== Arg-Lys ==

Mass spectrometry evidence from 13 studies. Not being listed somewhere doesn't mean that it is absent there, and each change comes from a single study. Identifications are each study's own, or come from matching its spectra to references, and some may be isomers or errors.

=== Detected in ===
- midgut (Bombyx mori) | 1 study
- cecal contents (Gallus gallus) | 1 study
- liver (Gallus gallus) | 1 study
- feces (Homo sapiens) | 1 study
- intestinal contents (Larimichthys crocea) | 1 study
- feces (Mus musculus) | 1 study
- longissimus dorsi muscle (Ovis aries) | 1 study
- colon (Rattus norvegicus) | 1 study
- intestine (Seriola dumerili) | 1 study

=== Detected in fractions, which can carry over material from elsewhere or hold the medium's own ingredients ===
- cultured cells, culture medium (Enterococcus faecium) | 1 study
- culture medium (Escherichia coli) | 1 study
- cultured cells, culture medium (Lacticaseibacillus rhamnosus) | 1 study
- cultured cells, culture medium (Limosilactobacillus fermentum) | 1 study

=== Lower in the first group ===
- uric acid (6400 µmol/L, 48 h) vs MRS medium alone, in conditioned MRS medium of Lacticaseibacillus rhamnosus M2b cultures: 4x (n=6)